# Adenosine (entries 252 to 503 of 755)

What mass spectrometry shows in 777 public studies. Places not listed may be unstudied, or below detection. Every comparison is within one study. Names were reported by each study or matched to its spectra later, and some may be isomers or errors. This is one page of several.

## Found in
• tear fluid (Homo sapiens); 1 study
• platelets (Homo sapiens); 1 study
• A549 cells (Homo sapiens with Alphainfluenzavirus influenzae); 1 study
• glioma cells (Homo sapiens); 1 study
• pluripotent stem cells (Homo sapiens); 1 study
• definitive endoderm (Homo sapiens); 1 study
• kidney (Homo sapiens); 1 study
• vitreous humor (Homo sapiens); 1 study
• biliary organoids (Homo sapiens); 1 study
• Hep3B cells (Homo sapiens); 1 study
• podocytes (Homo sapiens); 1 study
• gastric cancer cell lines (Homo sapiens); 1 study
• AGS cells (Homo sapiens with Helicobacter pylori); 1 study
• A2780/DDP cells (Homo sapiens); 1 study
• H1975 cells (Homo sapiens); 1 study
• breast (Homo sapiens); 1 study
• bronchial epithelial lining fluid (Homo sapiens); 1 study
• Ramos cells (Homo sapiens); 1 study
• colorectal cancer organoids (Homo sapiens); 1 study
• B cells (Homo sapiens); 1 study
• B cells (Homo sapiens with Human gammaherpesvirus 4); 1 study
• PC-3M cells (Homo sapiens); 1 study
• ciPTEC cells (Homo sapiens); 1 study
• Calu-3 cells (Homo sapiens); 1 study
• skin (Homo sapiens); 1 study
• HEK293T cells (Homo sapiens); 1 study
• patient-derived xenograft tumor (Homo sapiens with Mus musculus); 1 study
• breast tumor (Homo sapiens); 1 study
• meconium (Homo sapiens); 1 study
• sputum (Homo sapiens); 1 study
• leukocytes (Homo sapiens); 1 study
• HepaRG cells (Homo sapiens); 1 study
• U-87 MG cells (Homo sapiens); 1 study
• MIA PaCa-2 cells (Homo sapiens); 1 study
• oropharynx (Homo sapiens); 1 study
• uterine fluid (Homo sapiens); 1 study
• SCC13 cells (Homo sapiens); 1 study
• MCF-7 cells (Homo sapiens); 1 study
• HSC-3 cells (Homo sapiens); 1 study
• ciPTEC-14.4 cells (Homo sapiens); 1 study
• NCI-H295R cells (Homo sapiens); 1 study
• activated T cells (Homo sapiens); 1 study
• milk (Homo sapiens); 1 study
• glioblastoma xenograft (Homo sapiens with Mus musculus); 1 study
• nasal mucus (Homo sapiens); 1 study
• neuroepithelial stem cells (Homo sapiens); 1 study
• H9 embryonic stem cells (Homo sapiens); 1 study
• regulatory T cells (Homo sapiens); 1 study
• ascending aorta (Homo sapiens); 1 study
• colorectum (Homo sapiens); 1 study
• OVCAR-8 cells (Homo sapiens); 1 study
• 786-O cells (Homo sapiens); 1 study
• follicular fluid (Homo sapiens); 1 study
• in vitro-differentiated adipocytes (Homo sapiens); 1 study
• pancreas (Homo sapiens); 1 study
• Panc 10.05 cells (Homo sapiens); 1 study
• grain (Hordeum vulgare); 1 study
• ISE6 cells (Ixodes scapularis); 1 study
• ISE6 cells (Ixodes scapularis with Anaplasma phagocytophilum); 1 study
• ISE6 cells (Ixodes scapularis with Borrelia burgdorferi); 1 study
• ISE6 cells (Ixodes scapularis with Rickettsia buchneri); 1 study
• mycelium (Kitasatospora aureofaciens); 1 study
• shoot (Lavandula angustifolia); 1 study
• promastigotes (Leishmania donovani); 1 study
• promastigotes (Leishmania lainsoni); 1 study
• axenic amastigotes (Leishmania lainsoni); 1 study
• shoot (Lotus japonicus); 1 study
• bud (Lycium barbarum); 1 study
• forewing (Lycorma delicatula); 1 study
• anterior insular cortex (Macaca fascicularis); 1 study
• parietal cortex (Macaca fascicularis); 1 study
• primary visual cortex (Macaca fascicularis); 1 study
• hemolymph (Macrobrachium rosenbergii); 1 study
• hepatopancreas (Macrobrachium rosenbergii); 1 study
• fruit and vegetable juice (Malus domestica with Brassica oleracea with Rubus fruticosus with Citrus aurantiifolia with Zingiber officinale); 1 study
• leaf (Medicago sativa); 1 study
• seed (Medicago truncatula); 1 study
• cultured cells (Mesotaenium endlicherianum); 1 study
• cultured cells (Micromonas pusilla); 1 study
• bone marrow mesenchymal stromal cells (Mus musculus); 1 study
• bone marrow-derived dendritic cells (Mus musculus); 1 study
• chondrocytes (Mus musculus); 1 study
• duodenal contents (Mus musculus); 1 study
• jejunal contents (Mus musculus); 1 study
• ileal contents (Mus musculus); 1 study
• feces (Mus musculus with Romboutsia ilealis); 1 study
• lung (Mus musculus with Aspergillus fumigatus); 1 study
• sperm (Mus musculus); 1 study
• hematopoietic stem cells (Mus musculus); 1 study
• skin (Mus musculus); 1 study
• oral squamous cell carcinoma (Mus musculus); 1 study
• heart left ventricle (Mus musculus); 1 study
• group 2 innate lymphoid cells (Mus musculus); 1 study
• feces (Mus musculus with Rhizopus microsporus); 1 study
• hepatocellular carcinoma (Mus musculus); 1 study
• jejunum (Mus musculus); 1 study
• medial prefrontal cortex (Mus musculus); 1 study
• BV-2 cells (Mus musculus); 1 study
• frontal lobe (Mus musculus); 1 study
• feces (Mus musculus with Limosilactobacillus fermentum); 1 study
• 4T1 tumor (Mus musculus); 1 study
• MSIE cells (Mus musculus); 1 study
• feces (Mus musculus with Saccharomyces boulardii); 1 study
• MC3T3-E1 cells (Mus musculus); 1 study
• intestine (Mus musculus); 1 study
• left ventricle (Mus musculus); 1 study
• subcutaneous adipose tissue (Mus musculus); 1 study
• liver tumor (Mus musculus); 1 study
• colonic contents (Mus musculus); 1 study
• J2 macrophages (Mus musculus); 1 study
• J2 macrophages (Mus musculus with Cowpox virus); 1 study
• gut contents (Mus musculus); 1 study
• epididymal white adipose tissue (Mus musculus); 1 study
• visceral white adipose tissue (Mus musculus); 1 study
• CD8-positive T cells (Mus musculus); 1 study
• embryonic stem cells (Mus musculus); 1 study
• prostate (Mus musculus); 1 study
• fetal serum (Mus musculus); 1 study
• Th1 cells (Mus musculus); 1 study
• entorhinal cortex (Mus musculus); 1 study
• primary visual cortex (Mus musculus); 1 study
• embryonic fibroblasts (Mus musculus); 1 study
• peritoneal macrophages (Mus musculus); 1 study
• renal cortex (Mus musculus); 1 study
• renal medulla (Mus musculus); 1 study
• macrophages (Mus musculus); 1 study
• striatum (Mus musculus); 1 study
• articular cartilage (Mus musculus); 1 study
• bone marrow stromal cells (Mus musculus); 1 study
• bone marrow monocytes (Mus musculus); 1 study
• testis (Mus musculus); 1 study
• post-larva (Mytilus edulis); 1 study
• leaf (Nicotiana benthamiana); 1 study
• leaf (Nicotiana tabacum with Bacillus velezensis); 1 study
• head kidney monocytes/macrophages (Oreochromis niloticus); 1 study
• blood plasma (Oryctolagus cuniculus); 1 study
• longissimus dorsi muscle (Oryctolagus cuniculus); 1 study
• abdominal aorta (Oryctolagus cuniculus); 1 study
• leaf sheath (Oryza sativa); 1 study
• colonic contents (Ovis aries); 1 study
• rumen contents (Ovis aries); 1 study
• longissimus dorsi muscle (Ovis aries); 1 study
• milk (Ovis aries); 1 study
• root (Paeonia lactiflora); 1 study
• feces (Panthera tigris altaica); 1 study
• rhizome (Paris fargesii); 1 study
• rhizome (Paris forrestii); 1 study
• rhizome (Paris polyphylla var. yunnanensis); 1 study
• cultured cells (Pasteurella multocida); 1 study
• mycelium (Penicillium italicum); 1 study
• root (Peucedanum praeruptorum); 1 study
• stem (Peucedanum praeruptorum); 1 study
• leaf (Peucedanum praeruptorum); 1 study
• flower (Peucedanum praeruptorum); 1 study
• fruit (Peucedanum praeruptorum); 1 study
• cultured cells (Phaeodactylum tricornutum); 1 study
• pod (Phaseolus vulgaris); 1 study
• mycelium (Phytophthora nicotianae); 1 study
• leaf (Piper sarmentosum); 1 study
• flower (Piper sarmentosum); 1 study
• fruit (Piper sarmentosum); 1 study
• root (Piper sarmentosum); 1 study
• stem (Piper sarmentosum); 1 study
• leaf (Populus deltoides); 1 study
• phloem (Populus deltoides); 1 study
• cultured cells (Prochlorococcus marinus); 1 study
• cultured cells (Proteus mirabilis); 1 study
• cultured cells (Prymnesium polylepis); 1 study
• cultured cells (Prymnesium sp.); 1 study
• cultured cells (Pseudomonas protegens); 1 study
• cultured cells (Pseudomonas umsongensis); 1 study
• cultured cells (Raphidocelis subcapitata); 1 study
• brain (Rattus norvegicus); 1 study
• colon (Rattus norvegicus); 1 study
• kidney (Rattus norvegicus); 1 study
• intestinal contents (Rattus norvegicus); 1 study
• trigeminal nucleus caudalis (Rattus norvegicus); 1 study
• urine (Rattus norvegicus); 1 study
• blood plasma (Rattus norvegicus); 1 study
• left ventricle (Rattus norvegicus); 1 study
• INS-1 cells (Rattus norvegicus); 1 study
• hepatocytes (Rattus norvegicus); 1 study
• hippocampus (Rattus norvegicus); 1 study
• CTX TNA2 cells (Rattus norvegicus); 1 study
• NRK-49F cells (Rattus norvegicus); 1 study
• feces (Rhinolophus ferrumequinum); 1 study
• callus (Rhododendron bailiense); 1 study
• cultured cells (Roseovarius nubinhibens); 1 study
• cultured cells (Ruegeria pomeroyi); 1 study
• bark (Salix integra); 1 study
• bark (Salix miyabeana); 1 study
• flower (Salix songarica); 1 study
• leaf (Salix songarica); 1 study
• bark (Salix × jiangsuensis); 1 study
• gill (Scapharca subcrenata); 1 study
• intestine (Seriola dumerili); 1 study
• midgut (Sesamia inferens); 1 study
• liver (Silurus meridionalis); 1 study
• tuber (Solanum tuberosum); 1 study
• cultured cells (Streptococcus pyogenes); 1 study
• cultured cells (Streptomyces ambofaciens); 1 study
• cultured cells (Streptomyces clavuligerus); 1 study
• embryo (Strongylocentrotus purpuratus); 1 study
• cecal content (Sus scrofa); 1 study
• cervix (Sus scrofa); 1 study
• endometrium (Sus scrofa); 1 study
• colon contents (Sus scrofa); 1 study
• jejunum (Sus scrofa); 1 study
• placenta (Sus scrofa); 1 study
• milk (Sus scrofa); 1 study
• liver (Sus scrofa); 1 study
• heart (Sus scrofa); 1 study
• ileum (Sus scrofa); 1 study
• IPEC-J2 cells (Sus scrofa); 1 study
• IPEC-J2 cells (Sus scrofa with Porcine epidemic diarrhea virus); 1 study
• IPEC-J2 cells (Sus scrofa with Rotavirus A); 1 study
• IPEC-J2 cells (Sus scrofa with Rotavirus A with Porcine epidemic diarrhea virus); 1 study
• feces (Taeniopygia guttata); 1 study
• cultured cells (Thalassiosira pseudonana); 1 study
• feces (Trachemys scripta elegans); 1 study
• fruiting body (Tremella fuciformis); 1 study
• anther (Triticum aestivum with Fusarium graminearum); 1 study
• leaf (Triticum aestivum); 1 study
• grain (Triticum aestivum); 1 study
• seminal plasma (Tursiops truncatus); 1 study
• bark (Ulmus parvifolia); 1 study
• seed (Ulmus parvifolia); 1 study
• leaf (Undaria pinnatifida); 1 study
• mycelium (Verticillium dahliae); 1 study
• cultured cells (Vibrio parahaemolyticus); 1 study
• flower (Vitex negundo); 1 study
• stem (Vitex negundo); 1 study
• leaf (Vitex negundo); 1 study
• cane (Vitis vinifera); 1 study
• cultured cells (Yarrowia lipolytica); 1 study
• seed (Zea mays); 1 study
• rhizosphere soil (microbial community with Toona sinensis); 1 study
• rhizosphere soil (microbial community with Vernicia fordii); 1 study
• rhizosphere soil (microbial community with Cornus wilsoniana); 1 study
• rhizosphere soil (microbial community); 1 study
• fermented mung bean sour liquid (microbial community with Vigna radiata); 1 study
• salt marsh sediment (microbial community); 1 study
• grassland soil (microbial community); 1 study
• pasture forage (microbial community); 1 study
• rhizosphere soil (microbial community with Nicotiana tabacum with Glycine max); 1 study
• compost (microbial community); 1 study
• aerobic granular sludge (microbial community); 1 study
• soil (microbial community with Glycine max); 1 study
• enrichment culture (microbial community); 1 study
• hindgut (microbial community with Apis mellifera); 1 study
• rhizosphere soil (microbial community with Solanum lycopersicum); 1 study
• rhizosphere soil (microbial community with Solanum lycopersicum with Ralstonia solanacearum); 1 study